## CAR 18:1;DC

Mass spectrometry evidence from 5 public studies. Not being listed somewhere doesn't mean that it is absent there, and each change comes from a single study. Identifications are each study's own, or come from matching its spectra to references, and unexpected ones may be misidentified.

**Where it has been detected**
• blood plasma (Homo sapiens)	3 studies
• blood serum (Mus musculus)	1 study
• cecal content (Rattus norvegicus)	1 study

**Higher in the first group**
• transplant recipients without GVHD (day 90) vs healthy sibling donors [human EDTA blood plasma from adults in HLA-identical sibling stem cell transplant pairs]: 2.2x (n=30)
• transplant recipients at acute GVHD onset vs healthy sibling donors [human EDTA blood plasma from adults in HLA-identical sibling stem cell transplant pairs]: 2.2x (n=26)